**Colonic content metabolites in DHA-fed mice with and without vancomycin**

Mice fed docosahexaenoic acid (DHA), an omega-3 fatty acid, were compared with DHA-fed mice that also received vancomycin, and their colonic contents were profiled by untargeted LC-MS. Vancomycin is a glycopeptide antibiotic that mainly kills Gram-positive bacteria, and given by mouth it is poorly absorbed, so it reshapes the gut microbial community. Many compounds in colonic contents are produced or modified by gut bacteria, so shifts here largely reflect changes in microbial metabolism.

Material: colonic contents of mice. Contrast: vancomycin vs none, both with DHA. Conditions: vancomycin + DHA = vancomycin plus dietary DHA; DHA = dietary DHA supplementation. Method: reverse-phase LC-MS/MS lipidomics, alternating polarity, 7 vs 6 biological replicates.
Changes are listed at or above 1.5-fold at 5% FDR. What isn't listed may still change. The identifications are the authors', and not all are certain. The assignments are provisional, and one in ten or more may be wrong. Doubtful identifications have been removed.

Of 39 compounds compared, 11 were higher and 11 lower in “vancomycin + DHA” than in “DHA”.

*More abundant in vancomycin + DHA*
compound,fold change,same direction in
Daidzein,42x,7/7
Genistein,34x,7/7
Bilirubin,6.2x,7/7
beta-Muricholic acid,4.2x,7/7
Cholic acid,3.5x,7/7
Ile-Glu,2.2x,7/7
Succinic acid,2.1x,6/7
Sphingosine,2x,7/7
EPA,1.8x,7/7
Arachidonic acid,1.8x,7/7
N-Acetylneuraminic acid,1.6x,7/7

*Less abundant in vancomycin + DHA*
name,fold change,same direction in
Deoxycholic acid,63x,7/7
Adrenic acid,21x,7/7
Adenosine,14x,7/7
Adenine,14x,7/7
3-Hydroxyphenylpropanoic acid,11x,7/7
Deoxyadenosine,11x,7/7
Hypoxanthine,2.9x,7/7
Uracil,2.5x,7/7
Palmitoylethanolamide,1.9x,7/7
Indole-3-carboxaldehyde,1.8x,7/7
4-Pyridoxic acid,1.7x,7/7

With vancomycin, the secondary bile acid deoxycholic acid is much lower while the primary bile acids cholic acid and beta-muricholic acid are higher. This fits the loss of bacteria that convert primary into secondary bile acids. The diet-derived soy isoflavones daidzein and genistein and the pigment bilirubin are also higher, which fits less bacterial breakdown of these compounds.